Title: Sterol lipids in the interbrain (diencephalon) of 6-week-old female C57BL/6J mice

The interbrain, or diencephalon, which contains the thalamus and hypothalamus, was dissected from young adult female mice. Sterols were extracted, saponified to include esterified forms, derivatized with picolinic acid and identified by LC-ion mobility-MS/MS.

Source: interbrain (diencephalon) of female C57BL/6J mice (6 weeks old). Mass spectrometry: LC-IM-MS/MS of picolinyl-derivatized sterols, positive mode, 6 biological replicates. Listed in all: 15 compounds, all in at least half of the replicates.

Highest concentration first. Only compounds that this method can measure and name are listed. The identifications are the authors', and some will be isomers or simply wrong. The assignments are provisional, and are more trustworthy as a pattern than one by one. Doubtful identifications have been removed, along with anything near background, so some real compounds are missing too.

Rank	Molecule
1	Cholesterol
2	Desmosterol
3	Zymosterol
4	7-Dehydrocholesterol
5	Cholestanol
6	Campesterol
7	24,25-Dihydrolanosterol
8	5,6alpha-Epoxycholesterol
9	beta-Sitosterol
10	Pregnenolone
11	4beta-Hydroxycholesterol
12	Lanosterol
13	7-Ketocholesterol
14	26-Hydroxycholesterol
15	Cholesterol beta-epoxide

Besides cholesterol and its synthesis intermediates, this region yielded 26-hydroxycholesterol (also called 27-hydroxycholesterol), an oxysterol largely made outside the brain that crosses into it from the circulation. Pregnenolone, the first product of steroid hormone synthesis from cholesterol, was also detected at low level.